Polar metabolites in mouse induced renal tubular epithelial cells compared with the embryonic fibroblasts they came from

Mouse embryonic fibroblasts were directly reprogrammed into induced renal tubular epithelial cells (iRECs) by lentiviral expression of four transcription factors, Hnf1b, Hnf4a, Emx2 and Pax8. Reprogrammed cells were sorted by a kidney-specific reporter and expanded. Both cell types were grown in the same high-glucose DMEM with fetal bovine serum. Cell extracts were measured by targeted hydrophilic-interaction LC-MS/MS for amino acids, glycolytic intermediates and TCA cycle acids.

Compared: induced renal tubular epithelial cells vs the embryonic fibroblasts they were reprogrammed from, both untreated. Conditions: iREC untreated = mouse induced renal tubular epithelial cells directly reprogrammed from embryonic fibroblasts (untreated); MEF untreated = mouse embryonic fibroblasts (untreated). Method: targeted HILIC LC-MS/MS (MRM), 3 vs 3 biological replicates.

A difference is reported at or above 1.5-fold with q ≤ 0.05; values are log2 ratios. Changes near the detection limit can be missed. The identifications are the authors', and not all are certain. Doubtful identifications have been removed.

Of 36 compounds tested, 4 were higher and 1 lower in “iREC untreated” than in “MEF untreated”.

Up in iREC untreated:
Isocitric acid: +4.5, 3/3 agree; Alanine: +1.8, 3/3 agree; Fumaric acid: +1.7, 3/3 agree; Malic acid: +1.2, 3/3 agree.

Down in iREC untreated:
Aspartic acid: -1.6, 3/3 agree.

Several TCA cycle intermediates, isocitrate, fumarate and malate, are higher in the reprogrammed cells, together with alanine, while aspartate is lower. Renal tubular epithelium is highly oxidative, which fits these shifts, and a collecting-duct cell line shows a similar pattern.